**Metabolites identified in mouse serum by positive-mode untargeted LC-MS/MS**

Serum came from mice fed normal chow, a high-fat diet, or a high-fat diet together with the gut bacterium Faecalibaculum rodentium. The study proposes this bacterium as the mediator of the anti-obesity effect of restricting dietary leucine. Metabolites were extracted with organic solvent and profiled by untargeted reverse-phase LC-MS/MS in positive ionisation mode, and names were assigned by database matching across all animals together.

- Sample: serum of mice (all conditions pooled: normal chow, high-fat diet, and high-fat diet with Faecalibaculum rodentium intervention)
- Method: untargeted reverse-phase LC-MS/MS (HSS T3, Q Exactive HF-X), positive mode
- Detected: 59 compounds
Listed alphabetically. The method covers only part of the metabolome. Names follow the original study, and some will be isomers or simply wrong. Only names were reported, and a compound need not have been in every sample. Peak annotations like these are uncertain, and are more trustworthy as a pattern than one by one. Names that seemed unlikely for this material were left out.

- 1-Methylhistidine or 3-Methylhistidine
- 1-Methylnicotinamide
- 2-Methylbutyrylcarnitine
- 3-Hydroxyanthranilic acid
- 5'-Methylthioadenosine
- Adenosine or Vidarabine
- AMP
- Betaine
- Biliverdin
- CAR 10:0
- CAR 14:0
- CAR 16:0
- CAR 16:1
- CAR 18:1
- CAR 18:3
- CAR 20:4
- CAR 3:0
- CAR 4:0
- Carnitine
- Choline
- Citrulline
- Corticosterone
- Creatinine
- Deoxycarnitine
- gamma-Glu-Leu
- gamma-Glu-Phe
- Glycerophosphocholine
- Hippuric acid or 2-Methylhippuric acid
- Histidine
- Indole-3-carboxaldehyde
- Isoleucine
- Kynurenic acid
- Kynurenine
- Leucine
- LPC 17:0
- LPC 18:1
- LPE 20:4
- Lysine
- Methionine
- N-Acetylalanine
- N1-Methyl-4-pyridone-3-carboxamide
- N6,N6,N6-Trimethyllysine
- Nicotinamide
- Pantothenic acid
- PC 16:0_20:4
- PC 16:0_22:6
- PC 18:0_20:4
- PC 18:0_22:6
- PE 16:0_22:6
- PE 18:0_20:4
- Phenylalanine
- Proline
- Serotonin
- SM 18:1;O2/16:0
- Threonine
- Tryptophan
- Tyrosine
- Urocanic acid
- Valine

Free carnitine appears alongside a series of acylcarnitines with chains from 3 to 20 carbons. These are intermediates in moving fatty acids into mitochondria for oxidation. Other detections include the branched-chain amino acids leucine, isoleucine and valine, the tryptophan metabolites kynurenine and kynurenic acid, and the adrenal steroid corticosterone, though the names carry no information on amounts.